**Metabolites in livers of control-diet Lewis rats before transplantation (negative-ion LC-MS)**

Livers were taken from male Lewis rats fed a methionine- and choline-sufficient control diet for about four weeks, at the start of cold ischemia just before use as grafts in orthotopic liver transplantation. This diet is the matched control for the methionine-choline deficient diet, which causes fatty liver. Polar metabolites and lipids were extracted in cold methanol and profiled by reversed-phase UHPLC-MS/MS in negative ion mode.

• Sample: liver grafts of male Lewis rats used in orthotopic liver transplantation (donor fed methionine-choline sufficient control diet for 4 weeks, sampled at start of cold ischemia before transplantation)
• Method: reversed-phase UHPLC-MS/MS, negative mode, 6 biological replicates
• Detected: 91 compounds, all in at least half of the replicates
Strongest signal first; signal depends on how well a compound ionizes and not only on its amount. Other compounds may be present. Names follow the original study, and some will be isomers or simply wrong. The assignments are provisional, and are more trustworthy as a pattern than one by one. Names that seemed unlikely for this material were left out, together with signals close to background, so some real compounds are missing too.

Arachidonic acid; Docosahexaenoic acid; Adrenic acid; FA 20:2; EPA; Fructose; Malic acid; Gluconic acid.
Uridine; Ascorbic acid; Glucose 6-phosphate; Histidine; Sedoheptulose 7-phosphate; UDP-galactose; Ribulose 5-phosphate; Taurine.
Lauric acid; LPE 22:6; Succinic acid; Citric acid; Inositol; Glyceric acid; Threonine; Serine.
Lysine; 2-Oxobutanoic acid; Glycerol 3-phosphate; 3-Hydroxybutyric acid; Pyruvic acid; 3-Phosphoglyceric acid; Caprylic acid; Aminobutyric acid.
UMP; Pyrophosphate; LPI 20:4; 3-Hydroxy-3-methylglutaric acid; Indoxyl sulfate; Aspartic acid; Uric acid; LPC 16:0.
Phosphoethanolamine; UDP; Dehydroascorbic acid; FAD; PE 18:1_20:4; Methionine; ADP; Arachidic acid.
Methylmalonic acid; Cholic acid; Taurochenodeoxycholic acid; Xanthosine; LPC 18:1; 12,13-DiHOME; 3-Ureidopropionic acid; Caproic acid.
IMP; Capric acid; CMP; Allantoin; N-Acetylalanine; GDP; FA 24:1; Deoxycholic acid.
LPA 16:0; Hypotaurine; NAD+; UTP; Deoxycytidine; 2-Aminoadipic acid; Urocanic acid; ATP.
Cysteine-glutathione disulfide; NADP+; UDP-glucuronic acid; 2-Oxoglutaric acid; 4-Pyridoxic acid; Acetyl-CoA; Guanosine; LPA 20:4.
Pipecolic acid; Cystathionine; NADH; GTP; Taurocholic acid; Phosphoserine; Indolelactic acid; 5'-Methylthioadenosine.
Riboflavin; CTP; 2-Methylbutyrylcarnitine.

Free polyunsaturated fatty acids lead the list, with arachidonic acid ahead of docosahexaenoic and adrenic acids, and sugar phosphates of glycolysis and the pentose phosphate pathway (glucose 6-phosphate, sedoheptulose 7-phosphate, ribulose 5-phosphate) are also prominent. Signal intensity in electrospray depends strongly on how well each compound ionizes, so the ranking is not a ranking of concentrations.